Plasma tryptophan metabolites in mild chronic Chagas cardiomyopathy compared with healthy donors

Heparinized plasma from untreated patients with mild chronic Chagas cardiomyopathy, a heart disease that develops in some people years after Trypanosoma cruzi infection, was compared with plasma from healthy donors. A targeted LC-MS/MS panel measured tryptophan and its kynurenine, serotonin and indole metabolites. Some of these metabolites act as ligands of the anti-inflammatory aryl hydrocarbon receptor.

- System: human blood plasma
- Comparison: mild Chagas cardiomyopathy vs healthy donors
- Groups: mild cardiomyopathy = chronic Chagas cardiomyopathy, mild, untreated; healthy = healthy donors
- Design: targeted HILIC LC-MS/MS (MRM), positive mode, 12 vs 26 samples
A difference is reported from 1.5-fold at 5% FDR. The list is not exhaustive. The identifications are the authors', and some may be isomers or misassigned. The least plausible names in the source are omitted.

Of 14 compounds tested, 2 were higher and none lower in “mild cardiomyopathy” than in “healthy”.

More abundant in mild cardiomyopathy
- 5-Hydroxytryptophan [3.9-fold, 10/12 agree]
- Serotonin [3.8-fold, 10/12 agree]

5-Hydroxytryptophan and serotonin, consecutive steps of the serotonin pathway, are both higher in patients. Because the plasma was prepared by low-speed centrifugation, it may have retained platelets, which store serotonin.